# Trp-Tyr

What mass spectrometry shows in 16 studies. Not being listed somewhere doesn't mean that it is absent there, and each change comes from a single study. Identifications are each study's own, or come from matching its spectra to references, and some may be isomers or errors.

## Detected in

- fruiting body (Auricularia heimuer)	1 study
- midgut (Bombyx mori)	1 study
- cecal contents (Gallus gallus)	1 study
- jejunal contents (Gallus gallus)	1 study
- vagina (Homo sapiens)	1 study
- diabetic foot ulcer (Homo sapiens with Staphylococcus aureus)	1 study
- feces (Homo sapiens)	1 study
- AGS cells (Homo sapiens)	1 study
- feces (Mus musculus)	1 study
- intestinal contents (Mus musculus)	1 study
- colon contents (Mus musculus)	1 study
- leaf (Piper sarmentosum)	1 study
- flower (Piper sarmentosum)	1 study
- fruit (Piper sarmentosum)	1 study
- stem (Piper sarmentosum)	1 study
- intestinal contents (Siniperca chuatsi)	1 study
- fermented vegetable (microbial community with Brassica napus with Allium chrysanthum)	1 study

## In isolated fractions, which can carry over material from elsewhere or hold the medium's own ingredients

- cultured cells, culture medium (Enterococcus faecium)	1 study
- cultured cells, culture medium (Rhizopus microsporus)	1 study

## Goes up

- fermentation day 5 vs day 0, in Huang Suan fermented vegetable made from young rapeseed pods and Allium chrysanthum: 3.2× (n=3)
- fermentation day 10 vs day 0, in Huang Suan fermented vegetable made from young rapeseed pods and Allium chrysanthum: 3.9× (n=3)
- fermentation day 15 vs day 0, in Huang Suan fermented vegetable made from young rapeseed pods and Allium chrysanthum: 3.1× (n=3)
- fermentation day 20 vs day 0, in Huang Suan fermented vegetable made from young rapeseed pods and Allium chrysanthum: 3.6× (n=3)